Glycodeoxycholic acid 3-sulfate

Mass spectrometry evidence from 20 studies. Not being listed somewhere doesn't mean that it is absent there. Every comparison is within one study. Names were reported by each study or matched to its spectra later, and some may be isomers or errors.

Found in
• blood plasma (Homo sapiens); 11 studies
• blood serum (Homo sapiens); 7 studies
• urine (Homo sapiens); 2 studies
• meconium (Homo sapiens); 1 study
• feces (Homo sapiens); 1 study
• pancreas (Homo sapiens); 1 study
• ileal contents (Rattus norvegicus); 1 study